# Phospholipids of mouse EO771 breast cancer cells (vehicle-treated), negative-mode targeted lipidomics

EO771 is a mammary adenocarcinoma line from C57BL/6 mice that is widely used as a syngeneic breast cancer model. These cells received only the DMSO vehicle for 2 days and then had their membrane phospholipids measured by targeted LC-MS in negative ion mode, covering PC, PE, PI, PS and PG, lyso-PC and lyso-PE, and ether-linked PE.

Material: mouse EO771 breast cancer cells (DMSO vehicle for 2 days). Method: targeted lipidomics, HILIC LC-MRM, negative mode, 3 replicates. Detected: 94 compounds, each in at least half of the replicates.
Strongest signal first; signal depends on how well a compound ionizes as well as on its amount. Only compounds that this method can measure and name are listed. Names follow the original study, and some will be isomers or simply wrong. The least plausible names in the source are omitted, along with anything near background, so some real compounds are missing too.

  PC 18:1_18:1
  PC 16:0_18:1
  PC 18:0_18:1
  PI 18:1_18:1
  PC 16:0_16:0
  PC 16:0_16:1
  PC 14:0_16:0
  PI 18:0_18:1
  PC 16:1_18:1
  PS 18:0_18:1
  PI 16:0_18:1
  PC 14:0_18:1
  PC 16:1_18:0
  PC 18:0_18:2
  PC 18:0_20:4
  PC 16:0_18:0
  PS 18:1_18:1
  PC 18:1_18:2
  PC 16:0_18:2
  PC 18:0_20:3
  PC 18:1_20:4
  PI 18:1_20:4
  PC 16:0_20:4
  PC 16:0_20:3
  PC 18:0_22:5
  PE 16:0_18:1
  PE 18:1_18:1
  PG 16:0_18:1
  PS 16:0_18:1
  PI 18:0_18:2
  PC 18:0_22:6
  PG 18:0_18:1
  PC 16:0_22:5
  PI 16:0_20:4
  PS 18:0_20:3
  PI 16:0_20:3
  PE P-16:0_18:1
  PE P-18:0_18:1
  PS 18:0_18:2
  PC 16:0_22:6
  LPC 18:0
  LPC 16:0
  PE P-18:0_22:5
  PI 16:0_18:2
  PE 16:0_16:1
  PE 18:0_20:4
  PE O-16:0_18:1
  PE P-18:0_20:4
  LPE 18:0
  PS 18:0_20:4
  PG 18:1_18:1
  PE 18:0_18:2
  LPC 18:1
  PE P-18:0_22:6
  PE 18:0_20:3
  PE P-16:0_22:5
  PE 18:0_22:5
  PE P-16:0_20:4
  PE O-18:0_20:4
  PE 16:0_18:2
  LPE 18:1
  PE P-18:1_20:4
  PE 18:1_20:4
  PE P-18:0_22:4
  PE 18:1_18:2
  PE P-16:0_22:6
  PE 18:0_22:6
  PE 16:0_20:4
  PE O-16:0_20:4
  PE 18:0_22:4
  LPE 16:0
  PS 16:0_18:2
  PE P-16:0_22:4
  PE P-16:0_18:2
  PE 18:1_22:5
  PG 18:0_18:2
  LPC 14:0
  LPE 20:4
  LPC 16:1
  PE P-18:0_18:2
  PS 18:1_20:4
  PE 16:0_22:5
  PE 18:1_22:6
  LPE 16:1
  PS 16:0_20:4
  PG 16:0_18:2
  PE 18:1_22:4
  PE 16:0_22:6
  LPC 18:2
  PG 18:1_18:2
  LPE 18:2
  PS 16:0_22:6
  PE 18:2_20:4
  LPE 22:6

Phosphatidylcholines carrying oleate and palmitate give the strongest signals, led by PC 18:1_18:1 and PC 16:0_18:1, with PI 18:1_18:1 the top non-choline species. Ether-linked PE, including plasmalogens such as PE P-16:0_18:1, is detected at lower signal. Instrument response differs between lipid classes, so these intensities should not be read as the relative amounts of the classes.